# Octadecanedioic acid

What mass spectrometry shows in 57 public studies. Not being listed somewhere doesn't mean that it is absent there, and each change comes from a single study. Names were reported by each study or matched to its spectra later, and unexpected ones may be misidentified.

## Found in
  blood plasma (Homo sapiens) — 19 studies
  blood serum (Homo sapiens) — 11 studies
  blood serum (Mus musculus) — 7 studies
  blood serum (Rattus norvegicus) — 4 studies
  liver (Mus musculus) — 3 studies
  feces (Homo sapiens) — 2 studies
  cecal contents (Mus musculus) — 2 studies
  blood plasma (Mus musculus) — 2 studies
  blood serum (Bos taurus) — 1 study
  feces (Felis catus) — 1 study
  colostrum (Homo sapiens) — 1 study
  follicular fluid (Homo sapiens) — 1 study
  MSIE cells (Mus musculus) — 1 study
  epididymal white adipose tissue (Mus musculus) — 1 study
  skeletal muscle (Mus musculus) — 1 study
  fetal serum (Mus musculus) — 1 study
  striatum (Mus musculus) — 1 study
  feces (Mus musculus) — 1 study
  blood serum (Ovis aries) — 1 study
  blood plasma (Rattus norvegicus) — 1 study
  cecal content (Rattus norvegicus) — 1 study
  blood serum (Sus scrofa) — 1 study
  rhizosphere soil (microbial community with Saposhnikovia divaricata) — 1 study

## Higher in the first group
  blood serum of adult male C57BL/6J mice | high-fat diet vs standard diet, wild type | 2.1× (n=4)
  blood serum of 87-week-old female C57BL/6J mice | calorie restriction (fasted overnight) vs ad libitum feeding (not fasted) | 1.6× (n=8)
  blood serum of 87-week-old female C57BL/6J mice | 4 h time-restricted feeding (fasted overnight) vs ad libitum feeding (not fasted) | 1.5× (n=7)

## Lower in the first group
  venous blood serum of healthy adult men | natural bodybuilders vs untrained men, at rest | 1.9× (n=7)